Triacylglycerols and other lipids identified in whole Drosophila melanogaster females

Lipid extracts of whole adult female fruit flies, aged 10 days, were profiled by reversed-phase LC-MS/MS in positive ion mode. The flies had been fed a standard or a high-sugar (40% sucrose) diet, in each case with or without trametinib, a drug that inhibits MEK in the Ras/MAPK pathway. Dietary sugar is converted to fatty acids by de novo lipogenesis and stored as triacylglycerol in the fat body. The list combines all conditions and has no amounts.

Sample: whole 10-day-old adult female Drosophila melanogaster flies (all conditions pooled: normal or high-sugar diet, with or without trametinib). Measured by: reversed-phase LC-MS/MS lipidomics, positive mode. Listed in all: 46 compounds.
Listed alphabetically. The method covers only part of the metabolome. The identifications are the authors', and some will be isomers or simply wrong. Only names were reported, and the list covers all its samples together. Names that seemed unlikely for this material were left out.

* CAR 16:0
* CAR 16:1
* CAR 18:1
* CAR 2:0
* DG 14:0_14:0
* DG 14:0_16:1
* DG 16:0_16:1
* DG 16:0_18:1
* DG 16:1_16:1
* DG 16:1_18:1
* LPC 16:0
* LPC 16:1
* LPC 18:1
* LPE 18:1
* PE 16:0_16:1
* PE 16:0_18:1
* PE 16:1_16:1
* PE 16:1_18:1
* PE 18:1_18:1
* TG 12:0_12:0_14:0
* TG 12:0_14:0_14:0
* TG 12:0_14:0_14:1
* TG 12:0_14:0_16:1
* TG 12:0_14:1_16:1
* TG 14:0_14:0_14:0
* TG 14:0_14:0_16:0
* TG 14:0_14:0_16:1
* TG 14:0_14:1_16:1
* TG 14:0_16:0_16:0
* TG 14:0_16:0_16:1
* TG 14:0_16:0_18:0
* TG 14:0_16:0_18:1
* TG 14:0_16:1_16:1
* TG 14:0_16:1_18:1
* TG 14:1_14:1_16:1
* TG 14:1_16:1_16:1
* TG 16:0_16:0_18:1
* TG 16:0_16:1_18:1
* TG 16:0_18:0_18:1
* TG 16:0_18:1_18:1
* TG 16:1_16:1_16:1
* TG 16:1_16:1_18:1
* TG 16:1_16:1_18:2
* TG 16:1_18:1_18:1
* TG 16:1_18:1_18:2
* TG 18:1_18:1_18:1

Most of the entries are triacylglycerols, and many carry 12:0, 14:0 and 14:1 chains alongside 16:1 and 18:1. Such medium-length acyl chains are characteristic of fly storage fat made by de novo lipogenesis. Acetylcarnitine and longer-chain acylcarnitines were also detected.